**Metabolites of whole third-stage Anisakis simplex larvae from hake (positive-mode LC-MS)**

Anisakis simplex is a parasitic nematode, and its third-stage (L3) larvae in fish are the form that infects humans who eat raw fish. These L3 larvae were isolated from hake, pooled a few per sample and extracted whole with cold aqueous methanol. The extracts were profiled by reverse-phase liquid chromatography–mass spectrometry in positive ion mode.

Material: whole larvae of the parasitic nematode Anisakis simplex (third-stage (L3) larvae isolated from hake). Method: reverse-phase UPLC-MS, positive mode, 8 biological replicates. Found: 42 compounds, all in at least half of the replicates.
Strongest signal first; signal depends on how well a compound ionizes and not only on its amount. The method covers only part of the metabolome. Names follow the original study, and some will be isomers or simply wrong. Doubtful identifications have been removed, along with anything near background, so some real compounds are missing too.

1. Phenylalanine
2. Leucine
3. Tryptophan
4. Hypoxanthine
5. Adenine
6. Proline
7. Lysine
8. Ornithine
9. Glutamic acid
10. Adenosine
11. Docosahexaenoic acid
12. Arginine
13. EPA
14. Methionine
15. Tyrosine
16. Pantothenic acid
17. Nicotinamide
18. Linoleic acid
19. Histidine
20. LPE 18:0
21. Alanine
22. Docosapentaenoic acid
23. Arachidonic acid
24. Oleic acid
25. Guanine
26. 2-Aminoadipic acid
27. Aspartic acid
28. LPE 16:0
29. LPE 18:1
30. Uracil
31. LPC 18:2
32. Xanthine
33. Malic acid
34. Citric acid
35. FA 20:3
36. Tyramine
37. FA 20:2
38. Inosine
39. Adrenic acid
40. GABA
41. Sphingosine
42. FA 20:1

Free amino acids dominate, led by phenylalanine, leucine and tryptophan. Purine bases and nucleosides such as hypoxanthine, adenine and adenosine are also prominent, along with long-chain polyunsaturated fatty acids.